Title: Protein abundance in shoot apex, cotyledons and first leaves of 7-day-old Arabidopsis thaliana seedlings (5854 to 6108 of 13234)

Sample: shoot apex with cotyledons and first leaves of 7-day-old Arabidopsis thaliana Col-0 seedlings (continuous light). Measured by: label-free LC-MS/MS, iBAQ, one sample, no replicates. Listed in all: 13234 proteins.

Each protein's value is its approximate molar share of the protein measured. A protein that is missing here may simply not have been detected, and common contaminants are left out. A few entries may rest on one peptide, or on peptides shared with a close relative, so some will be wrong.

5854. RABG3D (Ras-related protein RABG3d)	7.4 ppm
5855. CLC-C (Chloride channel protein CLC-c)	7.4 ppm
5856. RGTB1 (Geranylgeranyl transferase type-2 subunit beta 1)	7.4 ppm
5857. At2g30720 (Uncharacterized protein At2g30720)	7.4 ppm
5858. At1g24267 (BZIP transcription factor, putative (DUF1664))	7.4 ppm
5859. At1g44770 (At1g44770)	7.4 ppm
5860. At5g65960 (Uncharacterized protein)	7.4 ppm
5861. MED19A (Mediator of RNA polymerase II transcription subunit 19a)	7.4 ppm
5862. SIS8 (Probable serine/threonine-protein kinase SIS8)	7.4 ppm
5863. At5g01460 (LIMR family protein At5g01460)	7.4 ppm
5864. AOX1C (Ubiquinol oxidase 1c, mitochondrial)	7.4 ppm
5865. HPR3 (Glyoxylate/hydroxypyruvate reductase HPR3)	7.4 ppm
5866. PUB13 (U-box domain-containing protein 13)	7.4 ppm
5867. TKPR2 (Tetraketide alpha-pyrone reductase 2)	7.3 ppm
5868. ATP23 (Mitochondrial inner membrane protease ATP23)	7.3 ppm
5869. UXS4 (UDP-glucuronic acid decarboxylase 4)	7.3 ppm
5870. At1g70190 (F20P5.9 protein)	7.3 ppm
5871. POLA2	7.3 ppm
5872. At5g44600 (S-adenosyl-L-methionine-dependent methyltransferases superfamily protein)	7.3 ppm
5873. At1g56140 (Probable LRR receptor-like serine/threonine-protein kinase At1g56140)	7.3 ppm
5874. FTSH10 (ATP-dependent zinc metalloprotease FTSH 10, mitochondrial)	7.3 ppm
5875. ALG11 (GDP-Man:Man(3)GlcNAc(2)-PP-Dol alpha-1,2-mannosyltransferase)	7.3 ppm
5876. NPF2.11 (Protein NRT1/ PTR FAMILY 2.11)	7.3 ppm
5877. At4g33625 (At4g33625)	7.3 ppm
5878. At5g52960 ((thale cress) hypothetical protein)	7.3 ppm
5879. At2g36360 (AT2G36360 protein)	7.3 ppm
5880. UBP5 (Ubiquitin carboxyl-terminal hydrolase 5)	7.3 ppm
5881. RH13 (DEAD-box ATP-dependent RNA helicase 13)	7.3 ppm
5882. At3g58470 (Protein-lysine N-methyltransferase At3g58470)	7.3 ppm
5883. PLC4 (Phosphoinositide phospholipase C 4)	7.3 ppm
5884. At3g02510 (Regulator of chromosome condensation (RCC1) family protein)	7.3 ppm
5885. FKBP20-1 (Peptidyl-prolyl cis-trans isomerase FKBP20-1)	7.3 ppm
5886. At5g14050 (U3 small nucleolar RNA-associated protein 18 homolog)	7.3 ppm
5887. At5g01610 (Uncharacterized protein At5g01610)	7.3 ppm
5888. ASG2 (Protein ALTERED SEED GERMINATION 2)	7.3 ppm
5889. XI-1 (Myosin-5)	7.3 ppm
5890. At4g01650 (Polyketide cyclase / dehydrase and lipid transport protein)	7.3 ppm
5891. At4g36210 (Transmembrane/coiled-coil protein (DUF726))	7.3 ppm
5892. COX17-2 (Cytochrome c oxidase copper chaperone 2)	7.3 ppm
5893. NRT3.1 (High-affinity nitrate transporter 3.1)	7.3 ppm
5894. At1g70100 (Neurofilament heavy protein)	7.2 ppm
5895. GAUT8 (Galacturonosyltransferase 8)	7.2 ppm
5896. ABCI11 (ABC transporter I family member 11, chloroplastic)	7.2 ppm
5897. At4g20720 (GD3B)	7.2 ppm
5898. At2g37470 (Histone H2B.4)	7.2 ppm
5899. At5g58190 (YTH domain-containing family protein)	7.2 ppm
5900. At2g05540 (AT2G05540 protein)	7.2 ppm
5901. FPP4 (Filament-like plant protein 4)	7.2 ppm
5902. At2g31725 ((thale cress) hypothetical protein)	7.2 ppm
5903. At1g19370 (F18O14.9)	7.2 ppm
5904. At4g05540 (P-loop containing nucleoside triphosphate hydrolases superfamily protein)	7.2 ppm
5905. PANK1 (Pantothenate kinase 1)	7.2 ppm
5906. GLC (Acyltransferase GLAUCE)	7.2 ppm
5907. URE (Urease)	7.2 ppm
5908. RZ1B (Glycine-rich RNA-binding protein RZ1B)	7.2 ppm
5909. DEK1 (DEK domain-containing chromatin-associated protein 1)	7.2 ppm
5910. CSLD5 (Cellulose synthase-like protein D5)	7.2 ppm
5911. At3g33530 (Transducin family protein / WD-40 repeat family protein)	7.2 ppm
5912. At3g16200 (DNA-directed RNA polymerase subunit beta)	7.2 ppm
5913. APY5 (Probable apyrase 5)	7.2 ppm
5914. BCDH BETA1 (2-oxoisovalerate dehydrogenase subunit beta 1, mitochondrial)	7.2 ppm
5915. KEG (E3 ubiquitin-protein ligase KEG)	7.2 ppm
5916. At5g18800 (NADH dehydrogenase [ubiquinone] 1 alpha subcomplex subunit 8-B)	7.2 ppm
5917. CYS3 (Cysteine proteinase inhibitor 3)	7.2 ppm
5918. At3g21360 (Clavaminate synthase-like protein At3g21360)	7.2 ppm
5919. OSCA1.2 (Hyperosmolality-gated Ca2+ permeable channel 1.2)	7.2 ppm
5920. At3g60960 (Pentatricopeptide repeat-containing protein At3g60960, mitochondrial)	7.2 ppm
5921. At5g49400 ((thale cress) hypothetical protein)	7.2 ppm
5922. AT1G34350	7.2 ppm
5923. ARID3 (AT-rich interactive domain-containing protein 3)	7.2 ppm
5924. At2g19490 (DNA repair protein recA homolog 3, mitochondrial)	7.2 ppm
5925. At3g01160 (Pre-rRNA-processing ESF1-like protein)	7.2 ppm
5926. TCP7 (Transcription factor TCP7)	7.2 ppm
5927. AT5G48240	7.2 ppm
5928. SBH1 (Sphinganine C4-monooxygenase 1)	7.2 ppm
5929. INH3 (Protein phosphatase 1 regulatory subunit INH3)	7.2 ppm
5930. SEC61G3 (Protein transport protein Sec61 subunit gamma-3)	7.2 ppm
5931. At1g36980 ((thale cress) hypothetical protein)	7.1 ppm
5932. SGR6 (Protein SHOOT GRAVITROPISM 6)	7.1 ppm
5933. P4H3 (Probable prolyl 4-hydroxylase 3)	7.1 ppm
5934. At5g55125 (Ribosomal protein L31)	7.1 ppm
5935. SRK2I (Serine/threonine-protein kinase SRK2I)	7.1 ppm
5936. ASK1 (Shaggy-related protein kinase alpha)	7.1 ppm
5937. OTP51 (Pentatricopeptide repeat-containing protein At2g15820, chloroplastic)	7.1 ppm
5938. DCI1 (Delta(3,5)-Delta(2,4)-dienoyl-CoA isomerase, peroxisomal)	7.1 ppm
5939. AT1G24560	7.1 ppm
5940. CBSDUF6 (DUF21 domain-containing protein At4g33700)	7.1 ppm
5941. NF-YC11	7.1 ppm
5942. CALS2 (Callose synthase 2)	7.1 ppm
5943. UMK2 (Probable UMP-CMP kinase 2)	7.1 ppm
5944. At5g15980 (Small ribosomal subunit protein mS81 (rPPR8))	7.1 ppm
5945. At3g03060 (AAA+ ATPase domain-containing protein)	7.1 ppm
5946. At3g01560 (Proline-rich receptor-like kinase, putative (DUF1421))	7.1 ppm
5947. P5CSA (Delta-1-pyrroline-5-carboxylate synthase A)	7.1 ppm
5948. At5g52180 (Dbj|BAA83359.1)	7.1 ppm
5949. At5g22320 (Leucine-rich repeat (LRR) family protein)	7.1 ppm
5950. TBL25 (Protein trichome birefringence-like 25)	7.1 ppm
5951. KIN13A (Kinesin-like protein KIN-13A)	7.1 ppm
5952. At1g20770 (Vacuolar ATPase assembly protein VMA22)	7.1 ppm
5953. At2g30700 (GPI-anchored protein)	7.1 ppm
5954. At4g40042 (Signal peptidase complex subunit 1)	7.1 ppm
5955. At1g06960 (U2 small nuclear ribonucleoprotein B'' 2)	7.1 ppm
5956. NAP1 (Protein NAP1)	7.1 ppm
5957. AFB3 (Protein AUXIN SIGNALING F-BOX 3)	7.1 ppm
5958. MTP1 (Metal tolerance protein 1)	7.1 ppm
5959. At2g39750 (Probable methyltransferase PMT11)	7.1 ppm
5960. At3g45400 (Exostosin GT47 domain-containing protein)	7 ppm
5961. HMGB12 (High mobility group B protein 12)	7 ppm
5962. At5g20220 (Zinc knuckle (CCHC-type) family protein)	7 ppm
5963. ADF4 (Actin-depolymerizing factor 4)	7 ppm
5964. VRN1 (B3 domain-containing transcription factor VRN1)	7 ppm
5965. WCRKC2 (Thioredoxin-like 3-2, chloroplastic)	7 ppm
5966. CPL1 (RNA polymerase II C-terminal domain phosphatase-like 1)	7 ppm
5967. At4g03120 (U1 small nuclear ribonucleoprotein C)	7 ppm
5968. COX11 (Cytochrome c oxidase assembly protein COX11, mitochondrial)	7 ppm
5969. PRS2 (Ribose-phosphate pyrophosphokinase 2, chloroplastic)	7 ppm
5970. At4g23470 (PLAC8 family protein)	7 ppm
5971. At3g05500 (REF/SRPP-like protein At3g05500)	7 ppm
5972. AT3G55190	7 ppm
5973. CASP (Protein CASP)	7 ppm
5974. EMB260	7 ppm
5975. TPR1 (Topless-related protein 1)	7 ppm
5976. At5g64680 (Mediator-associated protein 2)	7 ppm
5977. GN (ARF guanine-nucleotide exchange factor GNOM)	7 ppm
5978. At5g48380 (Probably inactive leucine-rich repeat receptor-like protein kinase At5g48380)	7 ppm
5979. At1g36280 (Adenylosuccinate lyase)	7 ppm
5980. EDA7	7 ppm
5981. At3g16220 (Uncharacterized protein At3g16220)	7 ppm
5982. At5g66290 (BLOC-1-related complex subunit 5)	7 ppm
5983. NUP160 (Nuclear pore complex protein NUP160)	7 ppm
5984. CAMTA3 (Calmodulin-binding transcription activator 3)	7 ppm
5985. At2g31740 (S-adenosyl-L-methionine-dependent methyltransferases superfamily protein)	7 ppm
5986. BHLH128 (Transcription factor bHLH128)	7 ppm
5987. At5g25080 (Nuclear nucleic acid-binding protein C1D)	7 ppm
5988. At1g72480 (Uncharacterized protein At1g72480)	7 ppm
5989. PRA1A1 (PRA1 family protein A1)	7 ppm
5990. KMS1 (Vacuole membrane protein KMS1)	7 ppm
5991. GNAT9 (GCN5-related N-acetyltransferase 9)	7 ppm
5992. At1g11090 ((thale cress) hypothetical protein)	6.9 ppm
5993. NDB2 (External alternative NAD(P)H-ubiquinone oxidoreductase B2, mitochondrial)	6.9 ppm
5994. SYNC3 (Asparagine--tRNA ligase, cytoplasmic 3)	6.9 ppm
5995. At1g15125 (S-adenosyl-L-methionine-dependent methyltransferases superfamily protein)	6.9 ppm
5996. At2g42310 (Uncharacterized protein)	6.9 ppm
5997. UPF3 (Regulator of nonsense transcripts UPF3)	6.9 ppm
5998. At1g71350 (At1g71350)	6.9 ppm
5999. FIM1 (Fimbrin-1)	6.9 ppm
6000. RBL2 (RHOMBOID-like protein 2)	6.9 ppm
6001. At3g57940 (RNA cytidine acetyltransferase 2)	6.9 ppm
6002. SPMS (Spermine synthase)	6.9 ppm
6003. PFD3 (Prefoldin subunit 3)	6.9 ppm
6004. At5g49215 (Pectin lyase-like superfamily protein)	6.9 ppm
6005. MSI5 (WD-40 repeat-containing protein MSI5)	6.9 ppm
6006. At4g15930 (Dynein light chain)	6.9 ppm
6007. ABA4 (Protein ABA DEFICIENT 4, chloroplastic)	6.9 ppm
6008. SPPL1 (Signal peptide peptidase-like 1)	6.9 ppm
6009. At2g04410 (RPM1-interacting protein 4 (RIN4) family protein)	6.9 ppm
6010. At2g40980 (At2g40980)	6.9 ppm
6011. At4g28000 (P-loop containing nucleoside triphosphate hydrolases superfamily protein)	6.9 ppm
6012. CYCL1-1 (Cyclin-L1-1)	6.9 ppm
6013. At3g18240 (Small ribosomal subunit protein mS35 mitochondrial conserved domain-containing protein)	6.9 ppm
6014. At3g63510 (tRNA-dihydrouridine synthase)	6.9 ppm
6015. ENY (Zinc finger protein ENHYDROUS)	6.9 ppm
6016. AAA1 (Katanin p60 ATPase-containing subunit A1)	6.9 ppm
6017. FRL3 (FRIGIDA-like protein 3)	6.9 ppm
6018. PEX11A (Peroxisomal membrane protein 11A)	6.9 ppm
6019. PUB42 (Putative U-box domain-containing protein 42)	6.9 ppm
6020. PAC (Protein PALE CRESS, chloroplastic)	6.9 ppm
6021. ACS10 (Probable aminotransferase ACS10)	6.9 ppm
6022. AT2G17930	6.9 ppm
6023. At1g78200 (Probable protein phosphatase 2C 17)	6.9 ppm
6024. NPC3 (Non-specific phospholipase C3)	6.9 ppm
6025. At5g58530 (Glutaredoxin domain-containing protein)	6.9 ppm
6026. At4g31080 (Lunapark zinc ribbon domain-containing protein)	6.9 ppm
6027. AT3G15480	6.9 ppm
6028. SYN4 (Sister chromatid cohesion 1 protein 4)	6.8 ppm
6029. At4g30600 (AT4g30600/F17I23_60)	6.8 ppm
6030. At2g46900 (AT2G46900 protein)	6.8 ppm
6031. THY-2 (Bifunctional dihydrofolate reductase-thymidylate synthase 2)	6.8 ppm
6032. CYP71A22 (Cytochrome P450 71A22)	6.8 ppm
6033. UBC5 (Ubiquitin-conjugating enzyme E2 5)	6.8 ppm
6034. At4g38150 (Pentatricopeptide repeat-containing protein At4g38150)	6.8 ppm
6035. At5g08270 (C5orf35)	6.8 ppm
6036. At1g19000 ((thale cress) hypothetical protein)	6.8 ppm
6037. NRPB7 (DNA-directed RNA polymerase II subunit 7)	6.8 ppm
6038. At3g19120 (AT3g19120/MVI11_3)	6.8 ppm
6039. SDN1 (Small RNA degrading nuclease 1)	6.8 ppm
6040. JMJ14 (Lysine-specific demethylase JMJ14)	6.8 ppm
6041. At4g31170 (non-specific serine/threonine protein kinase)	6.8 ppm
6042. TOL3 (TOM1-like protein 3)	6.8 ppm
6043. ARD2 (Acireductone dioxygenase 2)	6.8 ppm
6044. JAL46 (Jacalin-related lectin 46)	6.8 ppm
6045. CYP710A2 (Cytochrome P450 710A2)	6.8 ppm
6046. At2g20560 (J domain-containing protein)	6.8 ppm
6047. At3g08947 (ARM repeat superfamily protein)	6.8 ppm
6048. At5g64130 ((thale cress) hypothetical protein)	6.8 ppm
6049. ABCB1 (ABC transporter B family member 1)	6.8 ppm
6050. OTU3 (OVARIAN TUMOR DOMAIN-containing deubiquitinating enzyme 3)	6.8 ppm
6051. At5g64090 (Hyccin)	6.8 ppm
6052. ANTR4 (Probable anion transporter 4, chloroplastic)	6.8 ppm
6053. At3g24180 (Non-lysosomal glucosylceramidase)	6.8 ppm
6054. ATG8F (Autophagy-related protein 8f)	6.8 ppm
6055. LYM3 (LysM domain-containing GPI-anchored protein 3)	6.8 ppm
6056. At2g37160 (Uncharacterized protein At2g37160)	6.8 ppm
6057. AT1G70480	6.8 ppm
6058. GGCT2;2 (Gamma-glutamylcyclotransferase 2-2)	6.8 ppm
6059. MPK7 (Mitogen-activated protein kinase 7)	6.8 ppm
6060. GH3.10 (Indole-3-acetic acid-amido synthetase GH3.10)	6.8 ppm
6061. At2g23930 (Probable small nuclear ribonucleoprotein G)	6.7 ppm
6062. TFCC (Tubulin-folding cofactor C)	6.7 ppm
6063. RRP41 (Exosome complex component RRP41 homolog)	6.7 ppm
6064. At1g53400 (AT1G53400 protein)	6.7 ppm
6065. At2g35900 (Mal d 1-associated protein)	6.7 ppm
6066. KIN14M (Kinesin-like protein KIN-14M)	6.7 ppm
6067. ATARLB1	6.7 ppm
6068. SMC4 (Structural maintenance of chromosomes protein 4)	6.7 ppm
6069. SCYL2A (SCY1-like protein 2 A)	6.7 ppm
6070. FAD3 (Acyl-lipid omega-3 desaturase (cytochrome b5), endoplasmic reticulum)	6.7 ppm
6071. VCR (Varicose-related protein)	6.7 ppm
6072. PCMP-H90 (Pentatricopeptide repeat-containing protein At5g13270, chloroplastic)	6.7 ppm
6073. ALKBH1D (DNA N(6)-methyladenine demethylase ALKBH1D)	6.7 ppm
6074. PPX1 (Serine/threonine-protein phosphatase PP-X isozyme 1)	6.7 ppm
6075. At4g39880 (Large ribosomal subunit protein uL23m)	6.7 ppm
6076. At3g51270 (Serine/threonine-protein kinase RIO2)	6.7 ppm
6077. At2g43540 (At2g43540)	6.7 ppm
6078. IREH1 (Probable serine/threonine protein kinase IREH1)	6.7 ppm
6079. At2g47370 (Calcium-dependent phosphotriesterase superfamily protein)	6.7 ppm
6080. CYP21-3 (Peptidyl-prolyl cis-trans isomerase CYP21-3, mitochondrial)	6.7 ppm
6081. NUP88 (Nuclear pore complex protein NUP88)	6.7 ppm
6082. At2g15270 (PRKR-interacting protein 1)	6.7 ppm
6083. PHYB (Phytochrome B)	6.7 ppm
6084. BETAC-AD (Beta-adaptin-like protein C)	6.7 ppm
6085. NOC4 (Protein NUCLEOLAR COMPLEX ASSOCIATED 4)	6.7 ppm
6086. NUP54 (Nuclear pore complex protein NUP54)	6.7 ppm
6087. At3g20240 (Probable mitochondrial adenine nucleotide transporter BTL1)	6.7 ppm
6088. At1g53645 (Uncharacterized protein At1g53645)	6.7 ppm
6089. AT3G54200	6.7 ppm
6090. HO2 (Probable inactive heme oxygenase 2, chloroplastic)	6.7 ppm
6091. At1g24160 (Uncharacterized protein)	6.7 ppm
6092. GAUT11 (Hexosyltransferase GAUT11)	6.7 ppm
6093. MSI3 (WD-40 repeat-containing protein MSI3)	6.7 ppm
6094. HY5 (Transcription factor HY5)	6.7 ppm
6095. HMGCL (Hydroxymethylglutaryl-CoA lyase, mitochondrial)	6.7 ppm
6096. At3g54570 ((thale cress) hypothetical protein)	6.6 ppm
6097. UGT87A2 (UDP-glycosyltransferase 87A2)	6.6 ppm
6098. At3g62920 ((thale cress) hypothetical protein)	6.6 ppm
6099. HOS1 (E3 ubiquitin-protein ligase HOS1)	6.6 ppm
6100. POB1 (BTB/POZ domain-containing protein POB1)	6.6 ppm
6101. RPSaB (Small ribosomal subunit protein uS2y)	6.6 ppm
6102. GEK1 (D-aminoacyl-tRNA deacylase)	6.6 ppm
6103. AT5G40660	6.6 ppm
6104. MIP3 (Sec1 family domain-containing protein MIP3)	6.6 ppm
6105. At3g53390 (Transducin/WD40 repeat-like superfamily protein)	6.6 ppm
6106. CIPK25 (CBL-interacting serine/threonine-protein kinase 25)	6.6 ppm
6107. At1g10490 (RNA cytidine acetyltransferase 1)	6.6 ppm
6108. At4g39840 (Cell wall integrity/stress response component-like protein)	6.6 ppm